# Kidney metabolites in Sprague-Dawley rats given podophyllotoxin versus untreated controls

Rats were dosed with podophyllotoxin, a plant lignan that binds tubulin and blocks microtubule assembly, at 20 mg/kg per day. Its clinical use is limited by kidney toxicity. Whole kidneys from treated and untreated rats were compared with a targeted multiple-reaction-monitoring panel of small molecules.

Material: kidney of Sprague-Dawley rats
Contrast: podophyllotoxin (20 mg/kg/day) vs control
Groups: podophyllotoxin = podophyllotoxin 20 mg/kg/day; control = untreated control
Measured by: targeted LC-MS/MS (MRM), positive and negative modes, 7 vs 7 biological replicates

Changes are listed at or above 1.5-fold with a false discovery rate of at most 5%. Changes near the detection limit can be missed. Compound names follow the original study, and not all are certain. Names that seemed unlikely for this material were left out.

Of 226 compounds tested, 34 were higher and 24 lower in “podophyllotoxin” than in “control”.

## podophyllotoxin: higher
name	fold change
Glycine	12-fold
1-Methyladenosine	4.8-fold
N-Acetylalanine	3.6-fold
Deoxyguanosine	3.2-fold
N6-Methyladenosine	3.1-fold
Carbamoylaspartic acid	3-fold
Fructose 6-phosphate	2.9-fold
Dihydroorotic acid	2.8-fold
Serotonin	2.7-fold
Allantoin	2.6-fold
N-Acetylaspartic acid	2.5-fold
7-Methylguanosine	2.3-fold
13-HODE	2.2-fold
Indoxyl sulfate	2.2-fold
Ketoleucine	2.2-fold
3-Ureidopropionic acid	2.2-fold
Sarcosine	2.1-fold
Hexose	2-fold
2-Hydroxyglutaric acid	2-fold
Isovalerylglycine	2-fold
N2,N2-Dimethylguanosine	2-fold
Fructose	1.9-fold
FA 18:3	1.9-fold
Alanine	1.9-fold
myo-Inositol	1.9-fold
FA 16:1	1.8-fold
Creatine	1.8-fold
Threonic acid	1.8-fold
Glucose	1.7-fold
Benzoic acid	1.7-fold
dTMP	1.5-fold
EPA	1.5-fold
2,3-Bisphosphoglyceric acid	1.5-fold
Stearic acid	1.5-fold

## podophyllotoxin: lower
compound	fold change
CAR 18:0	31-fold
Anserine	4.7-fold
Urocanic acid	4.2-fold
2-Aminoadipic acid	3.7-fold
Carnosine	3.2-fold
CAR 3:0	3.2-fold
Hydroxyproline	2.8-fold
2-Oxoglutaric acid	2.8-fold
Pyruvic acid	2.5-fold
Pentadecanoic acid	2.4-fold
Butyric acid	2.2-fold
Phosphocholine	2.2-fold
CAR 20:4	2-fold
CAR 10:0	2-fold
5-Methyltetrahydrofolic acid	1.9-fold
Homocysteine	1.9-fold
Betaine	1.8-fold
gamma-Glu-Gln	1.8-fold
Spermidine	1.7-fold
Thiamine pyrophosphate	1.7-fold
CAR 4:0	1.7-fold
Gly-Leu	1.6-fold
Succinic acid	1.5-fold
CAR 14:0	1.5-fold

Several modified nucleosides rise, including 1-methyladenosine, N6-methyladenosine, 7-methylguanosine and N2,N2-dimethylguanosine, together with the pyrimidine-synthesis intermediates carbamoylaspartic acid and dihydroorotic acid. The uremic toxin indoxyl sulfate and allantoin are also higher, while anserine, carnosine, 2-oxoglutaric acid and pyruvic acid fall. Treated rats lost weight and had diarrhea, so part of the shift may reflect reduced food intake and gut injury rather than a direct effect on the kidney.